## Phospholipid changes in human platelets stimulated with collagen-related peptide

Washed platelets from healthy volunteers were exposed to collagen-related peptide (CRP) at 1 or 5 µg/ml for 5 minutes, or left unstimulated. CRP is a synthetic triple-helical peptide that activates platelets through the collagen receptor glycoprotein VI, and so triggers phospholipase C and phospholipase A2 signalling. Both doses are treated here as one stimulated group. A targeted panel of mostly arachidonate-containing phospholipids and lysophospholipids was measured.

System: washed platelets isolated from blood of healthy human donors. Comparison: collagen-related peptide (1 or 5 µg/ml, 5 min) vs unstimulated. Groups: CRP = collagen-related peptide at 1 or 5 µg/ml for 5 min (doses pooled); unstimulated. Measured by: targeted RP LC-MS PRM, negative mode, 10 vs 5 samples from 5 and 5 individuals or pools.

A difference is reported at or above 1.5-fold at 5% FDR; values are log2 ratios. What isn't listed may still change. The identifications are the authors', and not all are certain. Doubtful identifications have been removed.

Of 34 compounds compared, 1 was higher and none lower in “CRP” than in “unstimulated”.

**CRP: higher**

| Molecule | Log2 fold change | Same direction in |
| --- | --- | --- |
| LPI 18:0 | +4.7 | 10/10 |

LPI 18:0 rises strongly. This lysophospholipid is left when phospholipase A2 cleaves arachidonate from PI 18:0_20:4, which is consistent with arachidonic acid being mobilised after collagen-receptor activation. Because LPI 18:0 is barely detected in resting platelets, the fold change should be read as approximate. The 10 stimulated samples are two doses given to platelets from the same 5 donors, so they represent 5 individuals, not 10.